# TG 16:1_34:0

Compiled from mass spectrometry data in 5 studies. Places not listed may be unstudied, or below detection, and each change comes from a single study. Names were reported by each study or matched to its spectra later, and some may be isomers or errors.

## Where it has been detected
* N/TERT-1 cells (Homo sapiens) — 1 study
* blood serum (Homo sapiens) — 1 study
* blood plasma (Homo sapiens) — 1 study
* breast cancer cell lines (Homo sapiens) — 1 study
* EO771 cells (Mus musculus) — 1 study